N2-Acetyl-N6,N6-dimethyllysine

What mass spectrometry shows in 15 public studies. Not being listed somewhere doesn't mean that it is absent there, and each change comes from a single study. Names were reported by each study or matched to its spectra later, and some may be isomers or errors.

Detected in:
blood plasma (Homo sapiens)	6 studies
blood serum (Homo sapiens)	5 studies
urine (Homo sapiens)	2 studies
blood serum (Mus musculus)	2 studies
colostrum (Homo sapiens)	1 study
blood plasma (Mus musculus)	1 study
fetal serum (Mus musculus)	1 study

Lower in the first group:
blood serum of 87-week-old female C57BL/6J mice | calorie restriction in two meals (fasted overnight) vs ad libitum feeding (not fasted) | 1.5× (n=8)
blood serum of 87-week-old female C57BL/6J mice | 8 h time-restricted feeding (fasted overnight) vs ad libitum feeding (not fasted) | 2.2× (n=7)